## Metabolites detected in human HepG2 liver cancer cells by LC-MS

HepG2 is a human liver cancer cell line widely used as a model of liver metabolism. The cells were washed on ice, extracted with cold 80% methanol, and analysed by LC-MS on an aminopropyl (NH2) column in positive ion mode, with identities matched to authentic standards by accurate mass and retention time. The study asked how CAD, the multifunctional enzyme that carries out the first three steps of de novo pyrimidine synthesis, shapes central carbon metabolism, and this list covers the compounds reported across all of its conditions.

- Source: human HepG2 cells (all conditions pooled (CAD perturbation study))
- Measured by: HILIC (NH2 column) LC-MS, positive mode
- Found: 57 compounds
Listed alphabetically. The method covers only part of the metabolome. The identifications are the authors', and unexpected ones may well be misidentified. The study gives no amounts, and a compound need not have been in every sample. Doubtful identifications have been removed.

- 1-Methylhistidine
- 2'-Deoxyinosine 5'-monophosphate
- 3-Aminoisobutyric acid
- 3-Methylhistidine
- 4-Guanidinobutanoic acid
- 5-Aminopentanoic acid
- Acetyl-CoA
- Adenine
- Adenosine
- AICAR
- Arginine
- Asparagine
- Aspartic acid
- beta-Alanine
- Betaine
- CAR 16:0
- CAR 2:0
- Carnitine
- Carnosine
- CDP-choline
- Coenzyme A
- Creatine
- Creatinine
- Cytosine
- Deoxyadenosine
- Deoxycarnitine
- Dimethylarginine
- dUDP
- Glutamic acid
- GTP
- Guanidoacetic acid
- Guanine
- Histidine
- Hydroxyproline
- Hypotaurine
- Imidazoleacetic acid
- Kynurenine
- Methyladenosine
- Methylnicotinamide
- MTA
- N2-Acetyllysine
- N6,N6,N6-Trimethyllysine
- NADPH
- Nicotinamide
- Nicotinamide riboside
- NMN
- Ornithine
- Phosphocreatine
- Pipecolic acid
- Proline
- Pyridoxamine
- Pyridoxine
- Riboflavin
- S-Adenosylmethionine
- Serine
- Tryptophan
- Valine

The detected compounds include labile energy and redox cofactors such as GTP, NADPH, acetyl-CoA, coenzyme A and S-adenosylmethionine, along with the creatine pathway (guanidoacetic acid, creatine, phosphocreatine and creatinine) and carnitine with its acetyl and palmitoyl esters. Some vitamins, such as pyridoxine and riboflavin, are also ingredients of standard culture media. No amounts are given, so the list shows only what was detected, not how much of each was present.